Title: Fucosterol

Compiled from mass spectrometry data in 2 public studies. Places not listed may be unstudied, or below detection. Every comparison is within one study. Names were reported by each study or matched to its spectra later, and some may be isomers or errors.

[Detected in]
- cultured cells (Chaetoceros sp.) | 1 study
- cultured cells (Ditylum sp.) | 1 study
- feces (Mus musculus) | 1 study
- cultured cells (Thalassiosira sp.) | 1 study